Metabolites detected in leaves of the wild oil camellia Camellia lanceoleosa

Camellia lanceoleosa is a diploid wild relative of the oil camellias (section Oleifera), whose seeds are prized for oil rich in oleic acid. Fresh leaves were freeze-dried, extracted in aqueous methanol and profiled by widely targeted LC-MS/MS, in which each compound is tracked by a predefined mass transition and quantified by peak area.

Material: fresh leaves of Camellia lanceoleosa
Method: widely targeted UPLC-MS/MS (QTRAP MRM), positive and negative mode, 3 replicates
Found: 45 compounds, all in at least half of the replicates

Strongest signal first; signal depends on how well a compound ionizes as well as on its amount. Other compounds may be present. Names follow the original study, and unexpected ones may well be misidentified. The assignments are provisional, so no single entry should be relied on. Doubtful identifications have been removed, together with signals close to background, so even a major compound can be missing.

Avicularin
Gallocatechin
Quercitrin
Afzelin
alpha-Linolenic acid (tentative)
Astragalin
Guaijaverin
Spermine
Myricetin 3-galactoside
Myristic acid
Myricetin 3-glucoside
LPC 18:2
LPC 16:0
LPC 18:1
LPC 18:3
Linoleic acid
Quercetin
Camelliaside A
Isorhamnetin 3-O-glucoside
Myricetin
LPE 16:0
MG 16:0
MG 18:3
p-Coumaroylputrescine
Afzelechin
LPE 18:3
2-Aminoadipic acid
MG 18:1
LPC 18:0
Spermidine
Epiafzelechin
12,13-DiHOME
Lauric acid
N-Acetylputrescine
9-HODE
13-HODE
MG 18:2
9,10,13-TriHOME
Cadaverine
Palmitic acid
LPC 14:0
13-Hydroxyoctadecatrienoic acid
Agmatine
LPE 18:0
Isorhamnetin

Flavonol glycosides of quercetin and kaempferol, including avicularin, quercitrin, afzelin and astragalin, sit at the top together with gallocatechin, a catechin typical of Camellia leaves. Peak areas from targeted MRM reflect ionization efficiency as well as amount, so ranks between different compounds are only a rough guide.